**TG 18:1_30:1**

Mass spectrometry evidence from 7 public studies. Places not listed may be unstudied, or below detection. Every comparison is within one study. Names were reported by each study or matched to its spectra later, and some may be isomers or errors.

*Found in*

* blood plasma (Homo sapiens): 2 studies
* N/TERT-1 cells (Homo sapiens): 1 study
* blood serum (Homo sapiens): 1 study
* breast cancer cell lines (Homo sapiens): 1 study
* EO771 cells (Mus musculus): 1 study
* blubber (Tursiops truncatus): 1 study

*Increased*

* EDTA blood plasma of adults | 6-month convalescence vs acute COVID-19 | 2.5× (n=117)
* mouse EO771 breast cancer cells | palmitoleic acid (5 µM, 2 days) vs DMSO | 12× (n=3)

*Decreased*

* EDTA blood plasma of adults | acute COVID-19 (at hospital admission) vs healthy controls | 1.9× (n=28)